Flag leaf specialised metabolites of spring wheat under pulsed deficit irrigation at heading

In this greenhouse experiment, potted spring wheat (cv. Tybalt) received 40% of the control water amount. The water was given as one large dose every eight days, so plants cycled between wetter and drier soil. Flag leaves were collected at early heading, 77 days after sowing and one day after a watering event, and compared with those of well-watered plants. Benzoxazinoids such as DIMBOA are nitrogen-containing defence compounds of grasses that are stored as inactive glucosides.

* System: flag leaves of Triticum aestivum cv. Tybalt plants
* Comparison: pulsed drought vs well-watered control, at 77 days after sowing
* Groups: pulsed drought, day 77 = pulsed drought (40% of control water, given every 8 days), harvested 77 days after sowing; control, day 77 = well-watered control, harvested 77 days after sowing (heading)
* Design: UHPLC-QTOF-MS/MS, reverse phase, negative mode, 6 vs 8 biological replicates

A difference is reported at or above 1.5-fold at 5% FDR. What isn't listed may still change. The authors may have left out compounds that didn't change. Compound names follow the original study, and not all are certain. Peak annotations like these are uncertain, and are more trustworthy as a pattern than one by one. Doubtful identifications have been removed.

Of 14 compounds tested, 5 were higher and 2 lower in “pulsed drought, day 77” than in “control, day 77”.

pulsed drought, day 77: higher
DIMBOA-Glc: 4×, q=0.0008; HDMBOA 2-glucoside: 2.7×, q=0.001; Apigenin 6,8-di-C-pentoside (tentative): 2.5×, q=3e-05; Tricin di-O-hexoside: 2.2×, q=8e-05; Tricin O-hexoside O-deoxyhexoside: 1.9×, q=6e-05.

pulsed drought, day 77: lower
Luteolin C-hexoside 2''-O-deoxyhexoside: 3.3×, q=0.008; Chrysoeriol C-hexoside: 2.1×, q=0.03.

The two benzoxazinoid glucosides, DIMBOA-Glc and HDMBOA-Glc, rose most strongly. Among the flavone glycosides, the changes went both ways: tricin glycosides and an apigenin di-C-pentoside rose, while C-glycosides of luteolin and chrysoeriol fell. Several flavone annotations are tentative and rest on published fragmentation patterns.